**DG 18:1_20:3**

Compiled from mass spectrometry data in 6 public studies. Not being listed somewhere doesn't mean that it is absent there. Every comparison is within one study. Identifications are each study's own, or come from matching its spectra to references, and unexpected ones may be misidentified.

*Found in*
blood plasma (Homo sapiens) — 3 studies
blood serum (Homo sapiens) — 1 study
EO771 cells (Mus musculus) — 1 study
liver (Mus musculus) — 1 study

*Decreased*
mouse EO771 breast cancer cells | palmitoleic acid (5 µM, 2 days) vs DMSO | 2.1-fold (n=3)